**Complex lipids in plasma of mice with experimental autoimmune myocarditis, day 10 (reverse-phase positive mode)**

Male BALB/c mice were immunized on days 0 and 7 with a cardiac myosin peptide in complete Freund's adjuvant to induce autoimmune myocarditis. They received water by oral gavage as a vehicle control, and plasma was taken on day 10. This reverse-phase positive-ion method is tuned for hydrophobic compounds such as phospholipids, sphingolipids, sterols and long-chain acylcarnitines.

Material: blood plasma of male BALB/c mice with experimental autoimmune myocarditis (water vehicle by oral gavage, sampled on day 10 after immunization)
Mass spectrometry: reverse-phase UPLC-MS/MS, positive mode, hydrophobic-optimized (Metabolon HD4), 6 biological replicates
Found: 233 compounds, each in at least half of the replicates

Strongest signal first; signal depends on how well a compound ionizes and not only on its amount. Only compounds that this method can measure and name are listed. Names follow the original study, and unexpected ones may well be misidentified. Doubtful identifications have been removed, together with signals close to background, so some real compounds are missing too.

| name | detected in |
| --- | --- |
| PC 16:0_18:2 | 6/6 |
| PC 18:0_18:2 (tentative) | 6/6 |
| SM 18:1;O2/24:1 or SM 18:2;O2/24:0 (tentative) | 6/6 |
| LPC 16:0 | 6/6 |
| PC 18:0_20:4 | 6/6 |
| PC 16:0_20:4 | 6/6 |
| PC 16:0_18:1 | 6/6 |
| LPC 18:0 | 6/6 |
| LPC 18:2 | 6/6 |
| PC 16:0_22:6 | 6/6 |
| PC 18:0_18:1 | 6/6 |
| PC 18:0_22:6 | 6/6 |
| PC 18:0_20:3 (tentative) | 6/6 |
| SM 18:1;O2/22:0 (tentative) | 6/6 |
| PC 16:0_20:3 (tentative) | 6/6 |
| LPC 18:1 | 6/6 |
| PC 18:1_18:2 (tentative) | 6/6 |
| PI 18:0_20:4 | 6/6 |
| PC 18:2_18:2 | 6/6 |
| LPC 20:4 (tentative) | 6/6 |
| Cholesterol | 6/6 |
| alpha-Tocopherol | 6/6 |
| SM 18:1;O2/24:0 | 6/6 |
| SM 18:1;O2/23:0 (tentative) | 6/6 |
| SM 34:1;O2 | 6/6 |
| PC 38:2 (tentative) | 6/6 |
| PC 17:0_18:2 (tentative) | 6/6 |
| PE 18:0_20:4 | 6/6 |
| SM 42:3;O2 (tentative) | 6/6 |
| LPC 22:6 (tentative) | 6/6 |
| PE 18:0_18:2 (tentative) | 6/6 |
| PC 18:2_20:4 (tentative) | 6/6 |
| PC 18:0_22:5 (tentative) | 6/6 |
| PI 16:0_20:4 (tentative) | 6/6 |
| PC 16:1_18:2 (tentative) | 6/6 |
| SM 18:1;O2/22:1 or SM 18:2;O2/22:0 or SM 16:1;O2/24:1 (tentative) | 6/6 |
| PC 18:1_22:6 (tentative) | 6/6 |
| LPC 20:3 (tentative) | 6/6 |
| PC 18:1/20:2 or PC 18:2/20:1 (tentative) | 6/6 |
| PC 16:0_18:0 | 6/6 |
| SM 41:2;O2 (tentative) | 6/6 |
| PC 16:0_16:0 | 6/6 |
| SM 18:2;O2/16:0 or SM 18:1;O2/16:1 (tentative) | 6/6 |
| PC 20:0_20:4 (tentative) | 6/6 |
| PE 16:0_20:4 (tentative) | 6/6 |
| PC 16:0_18:3 (tentative) | 6/6 |
| LPC 20:0 | 6/6 |
| PC 18:0_22:4 (tentative) | 6/6 |
| PC 16:0_20:5 (tentative) | 6/6 |
| PE 16:0_22:6 (tentative) | 6/6 |
| PC 16:0_22:4 (tentative) | 6/6 |
| PC 17:0_18:1 (tentative) | 6/6 |
| PC 18:0/20:5 or PC 16:0/22:5 (tentative) | 6/6 |
| PC 16:0_16:1 (tentative) | 6/6 |
| PC 18:1_20:3 (tentative) | 6/6 |
| LPE 18:0 | 6/6 |
| PI 18:0_18:2 | 6/6 |
| LPC 19:0 | 6/6 |
| PE P-18:0/20:4 (tentative) | 6/6 |
| PC 18:0_18:0 | 6/6 |
| LPC 16:1 (tentative) | 6/6 |
| LPE 18:2 (tentative) | 6/6 |
| PI 18:1_20:4 (tentative) | 6/6 |
| LPE 20:4 (tentative) | 6/6 |
| PC 18:2_22:6 (tentative) | 6/6 |
| PE 18:1_20:4 (tentative) | 6/6 |
| PE 16:0_18:2 | 6/6 |
| LPE 16:0 | 6/6 |
| PC 19:0_20:4 (tentative) | 6/6 |
| PC 15:0_18:2 (tentative) | 6/6 |
| PE P-18:0/22:6 (tentative) | 6/6 |
| PI 16:0_18:2 | 6/6 |
| PC 17:0_20:4 (tentative) | 6/6 |
| PC O-16:0/18:1 (tentative) | 6/6 |
| LPC 20:1 (tentative) | 6/6 |
| SM 38:1;O2 (tentative) | 6/6 |
| PC O-18:0/18:2 (tentative) | 6/6 |
| CAR 18:1 | 6/6 |
| HexCer 18:1;O2/22:0 (tentative) | 6/6 |
| PC O-16:0/18:2 (tentative) | 6/6 |
| PC 18:2_18:3 (tentative) | 6/6 |
| HexCer 18:1;O2/24:1 (tentative) | 6/6 |
| CAR 16:0 | 6/6 |
| LPC 22:5 (tentative) | 6/6 |
| PE P-18:0/18:2 (tentative) | 6/6 |
| SM 33:1;O2 (tentative) | 6/6 |
| HexCer 18:1;O2/16:0 | 6/6 |
| PC 16:1_20:4 (tentative) | 6/6 |
| PC 16:1_22:6 (tentative) | 6/6 |
| PC O-16:0/20:4 (tentative) | 6/6 |
| PE 18:0_22:6 (tentative) | 6/6 |
| LPC 20:2 (tentative) | 6/6 |
| PI 18:0_20:3 (tentative) | 6/6 |
| PC O-18:1/20:4 or PC O-16:0/22:5 (tentative) | 6/6 |
| PE 18:1_18:2 (tentative) | 6/6 |
| SM 39:1;O2 (tentative) | 6/6 |
| SM 18:0;O2/16:0 (tentative) | 6/6 |
| PC O-16:0/16:0 (tentative) | 6/6 |
| LPC O-16:0 | 6/6 |
| LPE 18:1 | 6/6 |
| PE 18:0_18:1 | 6/6 |
| PE 16:0_18:1 | 6/6 |
| PE P-16:0/22:6 (tentative) | 6/6 |
| LPC 18:3 (tentative) | 6/6 |
| SM 18:1;O2/18:0 | 6/6 |
| CAR 18:0 | 6/6 |
| PC 14:0_18:2 (tentative) | 6/6 |
| PC P-16:0/22:6 (tentative) | 6/6 |
| PE P-16:0/20:4 (tentative) | 6/6 |
| Cer 18:1;O2/16:0 | 6/6 |
| CAR 18:2 (tentative) | 6/6 |
| PC P-16:0/18:2 (tentative) | 6/6 |
| PC 17:0_22:6 (tentative) | 6/6 |
| SM 18:0;O2/22:0 (tentative) | 6/6 |
| PC O-18:0/20:4 (tentative) | 6/6 |
| PC P-16:0/20:4 (tentative) | 6/6 |
| PE 18:1_22:6 (tentative) | 6/6 |
| PC P-18:0/22:6 (tentative) | 6/6 |
| LPC 24:0 | 6/6 |
| PE 18:0_20:3 (tentative) | 6/6 |
| LPC 15:0 (tentative) | 6/6 |
| LPC 22:0 | 6/6 |
| LPC 20:5 (tentative) | 6/6 |
| PE O-18:0/18:1 (tentative) | 6/6 |
| SM 40:3;O2 (tentative) | 6/6 |
| SM 18:1;O2/14:0 or SM 16:1;O2/16:0 (tentative) | 6/6 |
| LPC O-18:1 (tentative) | 6/6 |
| CAR 14:0 | 6/6 |
| SM 18:2;O2/24:2 (tentative) | 6/6 |
| SM 18:1;O2/18:1 or SM 18:2;O2/18:0 | 6/6 |
| LPC O-18:0 (tentative) | 6/6 |
| PI 18:0_22:6 (tentative) | 6/6 |
| DG 18:2_20:4 (tentative) | 6/6 |
| PE P-18:0/22:5 (tentative) | 6/6 |
| Retinol | 6/6 |
| LPC 22:4 (tentative) | 6/6 |
| PC O-18:1/18:2 (tentative) | 6/6 |
| SM 35:1;O2 | 6/6 |
| PC O-16:0/18:0 (tentative) | 6/6 |
| PC P-16:0/16:0 (tentative) | 6/6 |
| SM 18:2;O2/23:1 (tentative) | 6/6 |
| PE P-18:0/18:1 | 6/6 |
| Sphingosine | 6/6 |
| PE 18:0_22:4 (tentative) | 6/6 |
| Campesterol | 6/6 |
| CAR 16:1 (tentative) | 6/6 |
| CAR 20:4 (tentative) | 6/6 |
| CAR 14:1 (tentative) | 6/6 |
| PC 15:0_20:4 (tentative) | 6/6 |
| Bilirubin | 6/6 |
| PC 15:0_22:6 (tentative) | 6/6 |
| PI 16:0_18:1 (tentative) | 6/6 |
| SM 18:1;O2/16:0;O (tentative) | 6/6 |
| Heme | 6/6 |
| LPC 14:0 | 6/6 |
| PC 15:0_16:0 (tentative) | 6/6 |
| LPE 22:5 (tentative) | 6/6 |
| PE P-16:0/18:1 (tentative) | 6/6 |
| DG 18:1_20:4 (tentative) | 6/6 |
| Cer 42:3;O2 (tentative) | 6/6 |
| PI 18:0_18:1 (tentative) | 6/6 |
| PE 18:2_18:2 (tentative) | 6/6 |
| LPC P-16:0 (tentative) | 6/6 |
| PE 18:2_20:4 (tentative) | 6/6 |
| PE P-16:0/18:2 (tentative) | 6/6 |
| SM 43:1;O2 (tentative) | 6/6 |
| SM 39:2;O2 (tentative) | 6/6 |
| SM 37:1;O2 (tentative) | 6/6 |
| PC P-16:0/18:1 (tentative) | 6/6 |
| CAR 20:1 (tentative) | 6/6 |
| SM 38:2;O2 (tentative) | 6/6 |
| gamma-Tocopherol or beta-Tocopherol | 6/6 |
| PC 14:0_20:4 (tentative) | 6/6 |
| LPE P-18:0 (tentative) | 6/6 |
| LPE P-16:0 (tentative) | 6/6 |
| Sphinganine | 6/6 |
| Cer 18:0;O2/16:0 | 6/6 |
| PS 18:0_20:4 | 6/6 |
| Cer 40:2;O2 (tentative) | 6/6 |
| PC P-18:0/18:2 (tentative) | 5/6 |
| 2-Aminooctanoic acid | 6/6 |
| PE P-18:1/22:6 (tentative) | 6/6 |
| PC 14:0_22:6 (tentative) | 6/6 |
| PE O-16:0/18:1 (tentative) | 6/6 |
| CAR 20:2 (tentative) | 6/6 |
| Stearoyl ethanolamide | 6/6 |
| SM 18:2;O2/18:1 or SM 18:1;O2/18:2 (tentative) | 6/6 |
| CAR 8:0 | 6/6 |
| CAR 12:0 | 6/6 |
| PE O-18:0 (tentative) | 6/6 |
| DG 18:2_22:6 (tentative) | 5/6 |
| PC P-18:1/22:6 (tentative) | 6/6 |
| Cer 38:1;O2 (tentative) | 6/6 |
| HexCer 18:1;O2/18:0 | 6/6 |
| PE 18:2_22:6 (tentative) | 6/6 |
| CAR 10:1 | 6/6 |
| SM 36:0;O2 (tentative) | 6/6 |
| CAR 18:3 (tentative) | 6/6 |
| CAR 12:1 | 6/6 |
| beta-Sitosterol | 6/6 |
| CAR 17:0 (tentative) | 6/6 |
| Palmitoylcholine | 6/6 |
| Cer 18:0;O3/16:0 | 6/6 |
| Linoleoylcholine (tentative) | 6/6 |
| Cer 18:2;O2/22:0 (tentative) | 4/6 |
| SM 38:0;O2 (tentative) | 6/6 |
| PC 18:0_18:2;O (tentative) | 6/6 |
| CAR 20:3 (tentative) | 6/6 |
| Cholest-4-en-3-one | 5/6 |
| CAR 20:0 (tentative) | 6/6 |
| Cer 18:1;O2/18:0 (tentative) | 6/6 |
| PE 16:0_16:0 (tentative) | 6/6 |
| SM 32:2;O2 (tentative) | 6/6 |
| Stearoylcholine (tentative) | 4/6 |
| CAR 16:0;OH | 6/6 |
| Sphinganine 1-phosphate | 6/6 |
| cis-3,4-Methyleneheptanoylcarnitine | 5/6 |
| CAR 18:1;OH | 6/6 |
| Arachidonoylcholine | 5/6 |
| CAR 10:0;OH | 5/6 |
| CAR 22:0 (tentative) | 6/6 |
| LPE O-16:0 (tentative) | 6/6 |
| CAR 10:0 | 4/6 |
| CAR 15:0 (tentative) | 5/6 |
| LacCer 18:1;O2/16:0 | 4/6 |
| PE-Cer 18:1;O2/16:0 | 6/6 |
| Oleoylcholine | 4/6 |
| LPC 14:0 (tentative) | 6/6 |
| Sphingadienine | 3/6 |
| Docosahexaenoylcholine | 4/6 |
| LPC P-18:1 (tentative) | 5/6 |
| SM 33:2;O2 (tentative) | 3/6 |
| CAR 22:4 (tentative) | 4/6 |

Phosphatidylcholines with palmitic or stearic acid paired with linoleic or arachidonic acid lead the list, together with lysophosphatidylcholines and very-long-chain sphingomyelins, as expected for lipoprotein-rich plasma. Alpha-tocopherol and cholesterol are also prominent. Plant sterols such as campesterol and beta-sitosterol come from the diet.